**trans-beta-Ocimene**

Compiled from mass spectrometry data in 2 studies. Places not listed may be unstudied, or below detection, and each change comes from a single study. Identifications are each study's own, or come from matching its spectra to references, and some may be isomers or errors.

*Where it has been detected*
- berry (Vitis vinifera) — 1 study

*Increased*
- EL38 (ripe) vs EL35 berries, cultivar Italia [berry juice of Vitis vinifera table grapes (free and glycoside-bound terpenes combined)]: 4.9× (n=3)
- EL36 vs EL35 berries, cultivar Xiangfei [berry juice of Vitis vinifera table grapes (free and glycoside-bound terpenes combined)]: quantified only in Xiangfei EL36 (n=3)
- EL38 (ripe) vs EL35 berries, cultivar Xiangfei [berry juice of Vitis vinifera table grapes (free and glycoside-bound terpenes combined)]: quantified only in Xiangfei EL38 (n=3)
- EL36 vs EL35 berries, cultivar Zaomeiguixiang [berry juice of Vitis vinifera table grapes (free and glycoside-bound terpenes combined)]: 3.8× (n=3); this study has 3 more such comparisons

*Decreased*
- P. betle 'melayu' vs 'india' variant [leaf essential oil of Piper betle]: 4.5× (n=6)